## Metabolites and short peptides in venom of the habu, Protobothrops flavoviridis

The habu is a pitviper of the Amami and Okinawa islands. Its venom was deproteinated through a 10 kDa filter and the filtrate surveyed by HILIC LC-MS with positive and negative ionization. Pitviper venoms commonly contain citrate, which inhibits calcium-dependent enzymes during storage. They also contain proline-rich peptides that inhibit angiotensin-converting enzyme and so promote a fall in blood pressure.

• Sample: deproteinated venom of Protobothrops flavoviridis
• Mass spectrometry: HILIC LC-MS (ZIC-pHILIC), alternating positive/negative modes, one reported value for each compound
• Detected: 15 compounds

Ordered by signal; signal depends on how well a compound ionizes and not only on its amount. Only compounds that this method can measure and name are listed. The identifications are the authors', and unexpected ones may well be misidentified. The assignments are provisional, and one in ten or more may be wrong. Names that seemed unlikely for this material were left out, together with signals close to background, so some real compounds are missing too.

1. Citric acid
2. pGlu-Ser-Lys-Pro-Gly-Arg-Ser-Pro-Pro-Ile-Ser-Pro
3. Pro-Pro
4. Pyroglutamylglutamine
5. 2-Oxoarginine
6. 4-Guanidinobutanoic acid
7. Cytidine
8. Choline
9. Imidazoleacetic acid
10. Creatine
11. Proline
12. CAR 2:0
13. Pyroglutamic acid
14. Pyroglutamylhistidine
15. pGlu-Glu

Citric acid has the strongest signal. Next is a pyroglutamyl-capped, proline-rich dodecapeptide that resembles bradykinin-potentiating peptides. Acetylcarnitine, guanidino compounds and several pyroglutamyl dipeptides are also detected.